Metabolite levels in Changsha stinky tofu brine over 60 days of fermentation, positive-ion LC-MS

Changsha stinky tofu brine is a spontaneously fermented liquor of vegetables, mushrooms and soybean products. It was sampled at 0, 15, 30, 45 and 60 days of fermentation. Bacteria in the brine degrade aromatic amino acids into the phenols and indoles responsible for its odour, and generate amines and peptides from protein.

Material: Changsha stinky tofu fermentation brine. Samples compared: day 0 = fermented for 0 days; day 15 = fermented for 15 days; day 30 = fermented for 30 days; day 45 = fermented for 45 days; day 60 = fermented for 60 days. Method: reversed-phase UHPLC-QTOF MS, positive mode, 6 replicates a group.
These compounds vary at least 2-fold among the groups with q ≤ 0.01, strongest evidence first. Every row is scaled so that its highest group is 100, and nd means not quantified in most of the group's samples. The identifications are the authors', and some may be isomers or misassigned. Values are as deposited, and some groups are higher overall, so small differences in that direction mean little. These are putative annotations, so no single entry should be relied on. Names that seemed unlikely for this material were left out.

Indole-3-acetic acid [day 0 = <1, day 15 = 36, day 30 = 100, day 45 = 82, day 60 = 41]
Indole-3-propionic acid [day 0 = <1, day 15 = 89, day 30 = 100, day 45 = 76, day 60 = 27]
Daidzin [day 0 = 100, day 15 = <1, day 30 = <1, day 45 = <1, day 60 = <1]
Choline [day 0 = 100, day 15 = 20, day 30 = 2, day 45 = 1, day 60 = <1]
2-Piperidone [day 0 = 2, day 15 = 68, day 30 = 100, day 45 = 85, day 60 = 46]
LPC 18:2 [day 0 = 100, day 15 = 6, day 30 = 11, day 45 = 10, day 60 = <1]
Tryptophan [day 0 = 100, day 15 = 15, day 30 = 9, day 45 = 8, day 60 = 2]
Pyroglutamic acid [day 0 = 100, day 15 = 25, day 30 = 5, day 45 = 4, day 60 = 3]
Thr-Leu [day 0 = 5, day 15 = 9, day 30 = 6, day 45 = 100, day 60 = 31]
Ile-Ala [day 0 = 2, day 15 = 14, day 30 = 10, day 45 = 100, day 60 = 48]
Trp-Ile [day 0 = 1, day 15 = 11, day 30 = 7, day 45 = 100, day 60 = 40]
gamma-Glu-Leu [day 0 = 100, day 15 = 18, day 30 = 2, day 45 = 16, day 60 = 4]
Ile-Leu [day 0 = 2, day 15 = 16, day 30 = 10, day 45 = 100, day 60 = 37]
LPE 18:2 [day 0 = 100, day 15 = 7, day 30 = 19, day 45 = 6, day 60 = 4]
Phe-Ile [day 0 = 2, day 15 = 11, day 30 = 8, day 45 = 100, day 60 = 50]
Phenethylamine [day 0 = 28, day 15 = 61, day 30 = 100, day 45 = 4, day 60 = 44]
Phenylalanine [day 0 = 100, day 15 = 28, day 30 = 14, day 45 = 22, day 60 = 6]
3'-AMP [day 0 = 100, day 15 = 2, day 30 = 3, day 45 = 7, day 60 = 4]
Lysine [day 0 = 88, day 15 = 100, day 30 = 17, day 45 = 26, day 60 = 7]
Isoleucine [day 0 = 100, day 15 = 34, day 30 = 11, day 45 = 14, day 60 = 4]
Adenosine [day 0 = 100, day 15 = 4, day 30 = 8, day 45 = 8, day 60 = 4]
Proline [day 0 = 100, day 15 = 6, day 30 = 3, day 45 = 4, day 60 = 2]
Tyrosine [day 0 = 100, day 15 = 30, day 30 = 17, day 45 = 17, day 60 = 7]
Lys-Leu [day 0 = 6, day 15 = 7, day 30 = 11, day 45 = 100, day 60 = 37]
Tyramine [day 0 = 15, day 15 = 100, day 30 = 71, day 45 = 7, day 60 = 13]
Indolelactic acid [day 0 = 3, day 15 = 95, day 30 = 100, day 45 = 59, day 60 = 22]
Indole-3-carboxylic acid [day 0 = 3, day 15 = 16, day 30 = 57, day 45 = 100, day 60 = 50]
5-Hydroxymethylfurfural [day 0 = 100, day 15 = 64, day 30 = 57, day 45 = 9, day 60 = 27]
Val-Val [day 0 = 10, day 15 = 21, day 30 = 7, day 45 = 100, day 60 = 24]
gamma-Glu-Ile [day 0 = 11, day 15 = 26, day 30 = 9, day 45 = 100, day 60 = 40]
Pantothenic acid [day 0 = 27, day 15 = 100, day 30 = 87, day 45 = 19, day 60 = 9]
Genistein [day 0 = 100, day 15 = 9, day 30 = 32, day 45 = 61, day 60 = 59]
LPE 18:1 [day 0 = 37, day 15 = 8, day 30 = 28, day 45 = 100, day 60 = 32]
Ala-Ile [day 0 = 8, day 15 = 9, day 30 = 14, day 45 = 100, day 60 = 43]
Trp-Val [day 0 = 7, day 15 = 11, day 30 = 11, day 45 = 100, day 60 = 38]
Tyr-Leu [day 0 = 5, day 15 = 11, day 30 = 9, day 45 = 100, day 60 = 48]
Dehydrosoyasaponin I [day 0 = 100, day 15 = 10, day 30 = 24, day 45 = 74, day 60 = 40]
Daidzein [day 0 = 84, day 15 = 13, day 30 = 35, day 45 = 88, day 60 = 100]
LPC 16:0 [day 0 = 100, day 15 = 13, day 30 = 5, day 45 = 6, day 60 = 4]
Ile-Val [day 0 = 10, day 15 = 15, day 30 = 6, day 45 = 100, day 60 = 43]
Guanosine [day 0 = 100, day 15 = 11, day 30 = 37, day 45 = 88, day 60 = 73]
LPC 18:1 [day 0 = 100, day 15 = 11, day 30 = 11, day 45 = 13, day 60 = 8]
Ser-Ile [day 0 = 17, day 15 = 19, day 30 = 9, day 45 = 100, day 60 = 37]
Soyasaponin I [day 0 = 100, day 15 = 12, day 30 = 23, day 45 = 40, day 60 = 17]
Phe-Ala [day 0 = 9, day 15 = 13, day 30 = 41, day 45 = 100, day 60 = 63]
Arginine [day 0 = 100, day 15 = 75, day 30 = 12, day 45 = 23, day 60 = 2]
Val-Phe [day 0 = 6, day 15 = 9, day 30 = 14, day 45 = 100, day 60 = 60]
2-Pyrrolidinone [day 0 = 73, day 15 = 95, day 30 = 100, day 45 = 61, day 60 = 20]
LPE 16:0 [day 0 = 100, day 15 = 11, day 30 = 11, day 45 = 9, day 60 = 12]
Riboflavin [day 0 = 14, day 15 = 100, day 30 = 22, day 45 = 30, day 60 = 39]
Valine [day 0 = 28, day 15 = 100, day 30 = 65, day 45 = 57, day 60 = 21]
Val-Tyr [day 0 = 15, day 15 = 21, day 30 = 20, day 45 = 100, day 60 = 40]
N-Acetylglutamic acid [day 0 = 20, day 15 = 35, day 30 = 100, day 45 = 43, day 60 = 37]
Thymine [day 0 = 100, day 15 = 19, day 30 = 28, day 45 = 89, day 60 = 9]
Ile-Thr [day 0 = 27, day 15 = 26, day 30 = 19, day 45 = 100, day 60 = 42]
Leu-Met [day 0 = 11, day 15 = 22, day 30 = 10, day 45 = 100, day 60 = 49]
Val-Pro [day 0 = 100, day 15 = 39, day 30 = 13, day 45 = 63, day 60 = 25]
Tyr-Phe [day 0 = 16, day 15 = 22, day 30 = 12, day 45 = 100, day 60 = 41]
Pipecolic acid [day 0 = 43, day 15 = 82, day 30 = 100, day 45 = 96, day 60 = 67]
GABA [day 0 = 69, day 15 = 100, day 30 = 77, day 45 = 61, day 60 = 22]
Nicotinic acid [day 0 = 100, day 15 = 70, day 30 = 43, day 45 = 42, day 60 = 36]
Glutamic acid [day 0 = 100, day 15 = 38, day 30 = 20, day 45 = 15, day 60 = 32]
Cyclo(Leu-Pro) [day 0 = 82, day 15 = 100, day 30 = 94, day 45 = 80, day 60 = 32]

Indole-3-acetic and indole-3-propionic acid are not detected at day 0 and peak around days 15–30. Meanwhile tryptophan, phenylalanine, choline and daidzin are highest at the start and decline. Many dipeptides (Ile-Leu, Trp-Ile, Phe-Ile and others) peak together at day 45. The amines follow their own courses: tyramine peaks at day 15 and phenethylamine at day 30.